DG 18:1_22:6

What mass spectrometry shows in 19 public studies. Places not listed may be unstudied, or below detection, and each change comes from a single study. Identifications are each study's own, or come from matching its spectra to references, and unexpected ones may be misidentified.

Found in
liver (Mus musculus) [4 studies]
blood plasma (Homo sapiens) [2 studies]
heart (Mus musculus) [2 studies]
kidney marrow (Danio rerio) [1 study]
cultured cells (Emiliania huxleyi) [1 study]
cultured cells (Emiliania huxleyi with Emiliania huxleyi virus) [1 study]
HEC-1-B cells (Homo sapiens) [1 study]
blood serum (Homo sapiens) [1 study]
gastrocnemius muscle (Mus musculus) [1 study]
EO771 cells (Mus musculus) [1 study]
skin wound (Mus musculus) [1 study]
hepatocytes (Mus musculus) [1 study]
kidney (Mus musculus) [1 study]
liver (Sus scrofa) [1 study]
blubber (Tursiops truncatus) [1 study]

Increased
DSS-induced colitis vs untreated, in blood serum of male C57BL/6J mice: 4.3× (n=6)

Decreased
ischemia-reperfusion injury (45 days) vs uninjured, aged mice, in kidneys of male C57BL/6J mice: 1.5× (n=3)